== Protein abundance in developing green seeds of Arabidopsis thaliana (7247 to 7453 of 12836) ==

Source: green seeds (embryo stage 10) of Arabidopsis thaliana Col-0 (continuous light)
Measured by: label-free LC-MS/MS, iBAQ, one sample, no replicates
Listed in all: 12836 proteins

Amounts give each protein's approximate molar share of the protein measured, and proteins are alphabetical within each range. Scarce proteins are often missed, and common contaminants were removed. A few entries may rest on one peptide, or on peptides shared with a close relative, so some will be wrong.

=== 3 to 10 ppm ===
ABC1K3 (Protein ACTIVITY OF BC1 COMPLEX KINASE 3, chloroplastic) [Q9MA15]; ABCB19 (ABC transporter B family member 19) [Q9LJX0]; ABCI10 (ABC transporter I family member 10) [Q8H1R4]; ABI3 (B3 domain-containing transcription factor ABI3) [Q01593]; AGL18 (Agamous-like MADS-box protein AGL18) [Q9M2K8]; AHL17 (AT-hook motif nuclear-localized protein 17) [Q9LTA2]; AIG2LD (AIG2-like protein D) [A8MRP2]; APR3 (5'-adenylylsulfate reductase 3, chloroplastic) [P92980]; ARP6 (Actin-related protein 6) [Q8LGE3]; At1g02150 (Pentatricopeptide repeat-containing protein At1g02150) [Q8LPS6]; At1g02370 (Pentatricopeptide repeat-containing protein At1g02370, mitochondrial) [Q9FZ24]; At1g03260 (VTT domain-containing protein) [AT1G03260]; At1g05730 (FAM136A-like protein (DUF842)) [AT1G05730]; At1g05835 (Uncharacterized protein At1g05835) [A8MS78]; At1g09910 (rhamnogalacturonan endolyase) [AT1G09910]; At1g23170 (Uncharacterized protein) [AT1G23170]; At1g23890 (NHL domain-containing protein) [AT1G23890]; At1g28580 (GDSL esterase/lipase At1g28580) [Q9FXJ2]; At1g29350 (RNA polymerase II degradation factor-like protein (DUF1296)) [AT1G29350]; At1g29960 (Peptidase S26 domain-containing protein) [AT1G29960]; At1g32360 (Zinc finger CCCH domain-containing protein 12) [Q9LQM3]; At1g36990 (C-jun-amino-terminal kinase-interacting protein) [AT1G36990]; At1g48210 (Protein kinase superfamily protein) [AT1G48210]; At1g54730 (Sugar transporter ERD6-like 5) [Q3ECP7]; At1g56220 (Dormancy-associated protein homolog 3) [Q8LD26]; At1g64430 (AT1G64430 protein) [AT1G64430]; At1g71900 (Probable magnesium transporter NIPA4) [Q94AH3]; At1g72190 (D-isomer specific 2-hydroxyacid dehydrogenase family protein) [AT1G72190]; At1g72740 (Telomere repeat-binding factor 5) [F4IEY4]; At1g80890 ((thale cress) hypothetical protein) [AT1G80890].
At2g05910 (Protein LURP-one-related 6) [Q9ZUF7]; At2g06090 (S-protein homolog) [AT2G06090]; At2g15440 (Uncharacterized protein) [AT2G15440]; At2g20940 (DUF1279 domain-containing protein) [AT2G20940]; At2g21190 (ER lumen protein retaining receptor family protein) [AT2G21190]; At2g23390 (Uncharacterized protein) [AT2G23390]; At2g23780 (E3 ubiquitin-protein ligase RMA) [AT2G23780]; At2g23930 (Probable small nuclear ribonucleoprotein G) [O82221]; At2g25605 (Uncharacterized protein) [AT2G25605]; At2g25910 (3'-5' exonuclease domain-containing protein / K homology domain-containing protein / KH domain-containing protein) [AT2G25910]; At2g31060 (Putative GTP-binding protein) [AT2G31060]; At2g40280 (Probable methyltransferase PMT23) [Q9SIZ3]; At2g47115 (Protein rolling protein) [AT2G47115]; At3g03040 (F-box protein At3g03040) [Q9LDJ9]; At3g03120 (ADP-ribosylation factor) [AT3G03120]; At3g03610 ((thale cress) hypothetical protein) [AT3G03610]; At3g04820 (Pseudouridine synthase family protein) [AT3G04820]; At3g05570 (At3g05570) [AT3G05570]; At3g10210 ((thale cress) hypothetical protein) [AT3G10210]; At3g12590 (Uncharacterized protein) [AT3G12590]; At3g14090 (Exocyst subunit Exo70 family protein) [AT3G14090]; At3g16565 (Threonyl and alanyl tRNA synthetase second additional domain-containing protein) [AT3G16565]; At3g17300 ((thale cress) hypothetical protein) [AT3G17300]; At3g19010 (Fe2OG dioxygenase domain-containing protein) [AT3G19010]; At3g19550 (Glutamate racemase) [AT3G19550]; AT3G19780; At3g19895 (PUB 62/63 C-terminal domain-containing protein) [AT3G19895]; At3g21290 ((thale cress) hypothetical protein) [AT3G21290]; At3g24360 (3-hydroxyisobutyryl-CoA hydrolase-like protein 4, mitochondrial) [Q9LK08]; At3g48180 ((thale cress) hypothetical protein) [AT3G48180].
At3g48209 (Plant thionin family protein) [AT3G48209]; At3g49320 (Metal-dependent protein hydrolase) [AT3G49320]; At3g51340 (Eukaryotic aspartyl protease family protein) [AT3G51340]; At3g56290 (GATA-type transcription activator N-terminal domain-containing protein) [AT3G56290]; At3g57930 ((thale cress) hypothetical protein) [AT3G57930]; At3g59510 ((thale cress) hypothetical protein) [AT3G59510]; At4g12600 (Ribosomal protein L7Ae/L30e/S12e/Gadd45 family protein) [AT4G12600]; At4g15010 (AT4G15010 protein) [AT4G15010]; At4g15120 (VQ domain-containing protein) [AT4G15120]; At4g15420 (Ubiquitin fusion degradation UFD1 family protein) [AT4G15420]; At4g17540 (Uncharacterized protein) [AT4G17540]; At4g19900 (Uncharacterized protein At4g19900) [P0C8Q4]; AT4G20760; At4g23470 (PLAC8 family protein) [AT4G23470]; At4g24090 (Uncharacterized protein AT4g24090) [AT4G24090]; AT4G24370; At4g30620 (Nucleoid-associated protein At4g30620, chloroplastic) [Q9M098]; At4g32750 ((thale cress) hypothetical protein) [AT4G32750]; At4g36180 (Probable LRR receptor-like serine/threonine-protein kinase At4g36180) [C0LGS2]; At5g04910 (DNA repair REX1-B protein) [AT5G04910]; At5g05570 (V-SNARE coiled-coil homology domain-containing protein) [AT5G05570]; At5g05710 (PH domain-containing protein) [AT5G05710]; At5g13140 (Pollen Ole e 1 allergen and extensin family protein) [AT5G13140]; At5g14150 (DUF642 domain-containing protein) [AT5G14150]; At5g16890 (Exostosin family protein) [AT5G16890]; At5g18630 (Alpha/beta-Hydrolases superfamily protein) [AT5G18630]; At5g18800 (NADH dehydrogenase [ubiquinone] 1 alpha subcomplex subunit 8-B) [Q8LGE7]; At5g19300 (At5g19300) [AT5G19300]; At5g22100 (Probable RNA 3'-terminal phosphate cyclase-like protein) [Q9C578]; At5g23340 ((thale cress) hypothetical protein) [AT5G23340].
At5g26760 (Putative RNA polymerase II subunit B1 CTD phosphatase RPAP2 homolog) [F4K1B1]; At5g49215 (Pectin lyase-like superfamily protein) [AT5G49215]; AT5G50350; At5g53540 (AAA+ ATPase domain-containing protein) [AT5G53540]; At5g55125 (Ribosomal protein L31) [AT5G55125]; At5g60170 (RNA binding (RRM/RBD/RNP motifs) family protein) [AT5G60170]; At5g62950 (DNA-directed RNA polymerase III subunit RPC9) [AT5G62950]; At5g66675 (UPF0496 protein At5g66675) [Q8GW16]; AUX1 (Auxin transporter protein 1) [Q96247]; B3GALT7 (Beta-1,3-galactosyltransferase 7) [Q6NQB7]; BASS6 (Probable sodium/metabolite cotransporter BASS6, chloroplastic) [Q8VYY4]; BIG1 (Brefeldin A-inhibited guanine nucleotide-exchange protein 1) [F4JSZ5]; BPM5 (BTB/POZ and MATH domain-containing protein 5) [Q1EBV6]; CAMTA3 (Calmodulin-binding transcription activator 3) [Q8GSA7]; CAMTA4 (Calmodulin-binding transcription activator 4) [Q9FYG2]; CBSDUFCH2 (DUF21 domain-containing protein At1g55930, chloroplastic) [Q84R21]; CDA8 (Cytidine deaminase 8) [Q9XEX4]; CDP1 (Plastid division protein CDP1, chloroplastic) [Q8VY16]; CKB1 (Casein kinase II subunit beta-1) [P40228]; CLT1 (Protein CLT1, chloroplastic) [Q058P6]; COI1 (Coronatine-insensitive protein 1) [O04197]; CPL3 (RNA polymerase II C-terminal domain phosphatase-like 3) [Q8LL04]; CSLA3 (Probable glucomannan 4-beta-mannosyltransferase 3) [Q9LQC9]; CYCL1-1 (Cyclin-L1-1) [Q8RWV3]; CYP86A2 (Cytochrome P450 86A2) [O23066]; D14 (Strigolactone esterase D14) [Q9SQR3]; DCP2 (mRNA-decapping enzyme subunit 2) [Q8GW31]; DUF7 (DUF724 domain-containing protein 7) [Q8H0V4]; emb1974 [AT3G07060]; FHY3 (Protein FAR-RED ELONGATED HYPOCOTYL 3) [Q9LIE5].
FIB2 (rRNA 2'-O-methyltransferase fibrillarin 2) [Q94AH9]; FKBP42 (Peptidyl-prolyl cis-trans isomerase FKBP42) [Q9LDC0]; FKGP (Bifunctional fucokinase/GDP-fucose pyrophosphorylase) [Q9LNJ9]; GAMMACAL2 (Gamma carbonic anhydrase-like 2, mitochondrial) [Q9SMN1]; GCP3 (Gamma-tubulin complex component 3) [Q9FG37]; GGCT2;2 (Gamma-glutamylcyclotransferase 2-2) [Q84MC1]; GIR1 (Protein GL2-INTERACTING REPRESSOR 1) [Q9FNI1]; GNAT9 (GCN5-related N-acetyltransferase 9) [Q8S8E7]; GRP23 (Pentatricopeptide repeat-containing protein At1g10270) [Q9SY69]; GTE7 (Transcription factor GTE7) [Q7Y214]; HMA5 (Probable copper-transporting ATPase HMA5) [Q9SH30]; HMG1 (3-hydroxy-3-methylglutaryl-coenzyme A reductase 1) [P14891]; HPT1 (Homogentisate phytyltransferase 1, chloroplastic) [Q8VWJ1]; IQD17 (Protein IQ-DOMAIN 17) [F4JHN2]; JAL4 (Jacalin-related lectin 4) [Q9LQ31]; KELP (RNA polymerase II transcriptional coactivator KELP) [O65155]; KIN4A (Kinesin-like protein KIN-4A) [Q8GS71]; KIN4C (Kinesin-like protein KIN-4C) [F4K0J3]; KRP4 (Cyclin-dependent kinase inhibitor 4) [Q8GYJ3]; MAG2 (RINT1-like protein MAG2) [Q9STU3]; MBD2 (Methyl-CpG-binding domain-containing protein 2) [Q8LA53]; MCM5 (DNA replication licensing factor MCM5) [O80786]; MED20A (Mediator of RNA polymerase II transcription subunit 20a) [Q6NPF4]; MED27 (Mediator of RNA polymerase II transcription subunit 27) [Q8RWM3]; MED30 (Mediator of RNA polymerase II transcription subunit 30) [Q9FMV4]; MED7A (Mediator of RNA polymerase II transcription subunit 7a) [Q9LYW3]; MES17 (Methylesterase 17) [Q9SG92]; MPK16 (Mitogen-activated protein kinase 16) [Q8W4J2]; MPP10 (M phase phosphoprotein 10) [Q9FJY5]; MSL10 (Mechanosensitive ion channel protein 10) [Q9LYG9].
MTA (N(6)-adenosine-methyltransferase MT-A70-like) [O82486]; MUCI70 (Probable hexosyltransferase MUCI70) [Q9FZ97]; MUR4 (UDP-arabinose 4-epimerase 1) [Q9SA77]; NAC010 (NAC domain-containing protein 10) [F4HY61]; NAC014 (NAC domain-containing protein 14) [B5X570]; NAC018 (NAC domain-containing protein 18) [Q9ZNU2]; NADK2 (NAD kinase 2, chloroplastic) [Q9C5W3]; NEK7 (Serine/threonine-protein kinase Nek7) [Q9LHI7]; NFYB2 (Nuclear transcription factor Y subunit B-2) [Q9FGJ3]; NHL6 (NDR1/HIN1-like protein 6) [Q8LD98]; NHX1 (Sodium/hydrogen exchanger 1) [Q68KI4]; NOC2 (Nucleolar complex-associated protein 2) [Q9ZPV5]; NRAMP6 (Metal transporter Nramp6) [Q9S9N8]; NRPC2 (DNA-directed RNA polymerase III subunit 2) [F4KD38]; OFUT14 (O-fucosyltransferase 14) [Q501D6]; PAPS1 (Nuclear poly(A) polymerase 1) [Q9LMT2]; PIS1 (CDP-diacylglycerol--inositol 3-phosphatidyltransferase 1) [Q8LBA6]; POL2B (DNA polymerase epsilon catalytic subunit B) [F4IFN6]; PPH1 (Protein phosphatase 2C 57) [P49599]; PRT6 (E3 ubiquitin-protein ligase PRT6) [F4KCC2]; RH16 (DEAD-box ATP-dependent RNA helicase 16) [Q9SW44]; RLT2 (Homeobox-DDT domain protein RLT2) [Q9FFH1]; RNL (tRNA ligase 1) [Q0WL81]; RNR2A (Ribonucleoside-diphosphate reductase small chain A) [P50651]; RPL12A (Large ribosomal subunit protein uL11z) [P50883]; RPPL1 (Putative disease resistance RPP13-like protein 1) [Q9LRR4]; RTNLB6 (Reticulon-like protein B6) [Q6DBN4]; RZ1B (Glycine-rich RNA-binding protein RZ1B) [O22703]; SAC3 (Phosphoinositide phosphatase SAC3) [Q7XZU2]; SIK1 (Serine/threonine-protein kinase 1) [O24527].
SIS8 (Probable serine/threonine-protein kinase SIS8) [Q9C9U5]; SLP1 (Shewanella-like protein phosphatase 1) [Q8L774]; SOT11 (Cytosolic sulfotransferase 11) [Q8RV79]; SPPL2 (Signal peptide peptidase-like 2) [Q8W469]; SSL6 (Protein STRICTOSIDINE SYNTHASE-LIKE 6) [Q9SD05]; STP1 (Sugar transport protein 1) [P23586]; SWI3B (SWI/SNF complex subunit SWI3B) [Q84JG2]; SYP41 (Tlg2p-like protein a) [O65359]; TADA (tRNA(adenine(34)) deaminase, chloroplastic) [Q9S7I0]; TAF14B (Transcription initiation factor TFIID subunit 14b) [Q9FH40]; TAF6B (Transcription initiation factor TFIID subunit 6b) [F4HVA6]; TBL18 (Protein trichome birefringence-like 18) [Q8VYS5]; TGH (G patch domain-containing protein TGH) [Q8GXN9]; THO1 (THO complex subunit 1) [Q93VM9]; TOL4 (TOM1-like protein 4) [Q6NQK0]; TOPP8 (Serine/threonine-protein phosphatase PP1 isozyme 8) [O82734]; TUBG2 (Tubulin gamma-2 chain) [P38558]; UBN1 (Ubinuclein-1) [Q8RX78]; UBP9 (Ubiquitin carboxyl-terminal hydrolase 9) [Q93Y01]; USPL1 (BURP domain protein USPL1) [Q9XI99]; UXT3 (UDP-xylose transporter 3) [Q8RXL8]; VAL1 (B3 domain-containing transcription repressor VAL1) [Q8W4L5]; VHA-E3 (V-type proton ATPase subunit E3) [P0CAN7]; WAP (WPP domain-associated protein) [O64584]; XBAT35 (Putative E3 ubiquitin-protein ligase XBAT35) [Q4FE47]; XTH16 (Probable xyloglucan endotransglucosylase/hydrolase protein 16) [Q8LG58]; YLS8 (Thioredoxin-like protein YLS8) [Q9FE62].